Rumen fluid at calving in Holstein cows fed chromium propionate before calving versus unsupplemented cows (negative mode)

Holstein dairy cows received a basal total mixed ration, either alone or with 20 g chromium propionate per cow per day (8 mg trivalent chromium) from 21 days before expected calving until calving. Trivalent chromium is fed to transition cows to improve insulin sensitivity. Propionate is the main glucose precursor that ruminants absorb from the rumen. Rumen fluid was taken by stomach tube on the day of calving and profiled by untargeted LC-MS/MS in negative ion mode.

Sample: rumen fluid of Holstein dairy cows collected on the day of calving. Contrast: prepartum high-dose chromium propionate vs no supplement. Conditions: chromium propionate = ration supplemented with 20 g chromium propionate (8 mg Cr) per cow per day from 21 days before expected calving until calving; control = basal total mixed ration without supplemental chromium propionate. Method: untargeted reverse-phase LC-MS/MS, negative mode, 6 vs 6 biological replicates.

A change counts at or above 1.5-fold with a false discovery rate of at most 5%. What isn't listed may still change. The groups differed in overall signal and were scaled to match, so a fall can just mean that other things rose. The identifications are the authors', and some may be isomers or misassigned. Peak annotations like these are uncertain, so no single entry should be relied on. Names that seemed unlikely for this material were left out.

Of 59 compounds compared, 1 was higher and none lower in “chromium propionate” than in “control”.

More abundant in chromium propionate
compound	factor	replicates_agreeing
Malic acid	6.4x	6/6

Malic acid was higher in cows given chromium propionate. Rumen fluid composition varies a lot between cows and with time since feeding, so this difference from an untargeted survey should be treated as preliminary.